Title: Metabolites in intestinal contents of male large yellow croaker (Larimichthys crocea) with low muscle elasticity, HILIC positive mode

Seven-month-old farmed large yellow croaker sharing rearing site and feed were grouped by the elasticity of their dorsal muscle, measured with a texture analyser, and were sexed with a genetic marker. This sample covers the intestinal contents of males from the low-elasticity group. Gut contents combine partly digested feed, bile and other secretions, and the microbial community.

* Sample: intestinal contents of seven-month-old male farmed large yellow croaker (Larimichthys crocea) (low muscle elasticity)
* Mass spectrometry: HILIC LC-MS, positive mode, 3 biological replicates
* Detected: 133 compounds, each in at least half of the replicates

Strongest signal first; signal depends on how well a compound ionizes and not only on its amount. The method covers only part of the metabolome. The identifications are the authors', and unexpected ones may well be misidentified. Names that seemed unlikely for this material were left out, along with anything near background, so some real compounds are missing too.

* Hypoxanthine
* Glycerophosphocholine
* Betaine
* Nicotinamide
* Creatine
* LPC 16:0
* Phosphocholine
* PC 16:0_18:2
* Thymine
* Phenylalanine
* LPC 18:0
* Threonine
* LPC 18:2
* Lysine
* Sphingosine
* N6,N6,N6-Trimethyllysine
* Carnitine
* PC 18:1_18:1
* PC 16:0_22:6
* Tyrosine
* Histidine
* Choline
* Pyroglutamic acid
* Glutamic acid
* Methionine
* Riboflavin
* CAR 2:0
* Deoxyadenosine
* Creatinine
* Deoxyinosine
* Arginine
* CAR 5:0
* Isobutyrylcarnitine
* Adenosine
* Pro-Hyp
* SM 34:1;O2
* Glycerophosphoethanolamine
* Pro-Leu
* PC 18:0_18:1
* Gly-Lys
* 3-Hydroxybutyrylcarnitine
* Leu-Glu
* Lys-Gln
* Leu-Pro
* MG 16:0
* Lys-Thr
* dAMP
* Arg-Ala
* Trimethylamine N-oxide
* Gly-Arg
* Arg-Pro
* Pro-Ala
* MG 18:0
* CAR 16:0
* Serine
* CAR 3:0
* Lys-Leu
* Gly-Glu
* Indole-3-acetic acid
* PE 16:0_22:6
* CAR 18:1
* Lys-Asn
* Pro-Phe
* Ala-Lys
* 1-Methylhistidine
* Leu-Leu
* CAR 18:2
* Arg-Glu
* Phe-Ile
* gamma-Glu-Glu
* CAR 6:0
* Ile-Arg
* Ornithine
* Thiamine
* N-Acetylhistidine
* DG 18:1_18:2
* 3-Hydroxyisovalerylcarnitine
* Arg-Lys
* Glu-Ser
* SM 18:1;O2/24:1
* His-Glu
* Ile-Gln
* Arg-Thr
* Ile-Thr
* Phe-Val
* Glutamine
* Lys-Val
* Nicotinic acid
* Trimethylamine
* Guanine
* His-Leu
* Methionine sulfoxide
* Asparagine
* SM 18:1;O2/18:0
* Glutarylcarnitine
* Val-Tyr
* CAR 14:0
* Gln-Thr
* Tyr-Ile
* Palmitoylethanolamide
* Urocanic acid
* Arg-Leu
* Gly-Hyp
* His-Thr
* Pro-Val
* Ile-Ala
* Cholesterol
* His-Trp
* PE 18:0_22:6
* Tyr-His
* CAR 8:0
* CAR 12:0
* S-Adenosylmethionine
* Gly-Thr
* Anserine
* Tyr-Val
* Phe-Ala
* Val-Met
* Phe-Gly
* Lys-Ala
* Val-Val
* Arg-Val
* Thr-Met
* Ser-Gln
* N-Acetylalanine
* His-Pro
* Tyr-Phe
* Ala-Thr
* Tyr-Met
* Glu-Thr
* His-Ala
* Gly-Met
* Met-Gln

Hypoxanthine is the most intense feature, followed by glycerophosphocholine, betaine, nicotinamide and creatine. Lysophosphatidylcholines and phosphatidylcholines rank high, reflecting phospholipid digestion. Carnitine and a range of short- and long-chain acylcarnitines are present, and so are numerous dipeptides.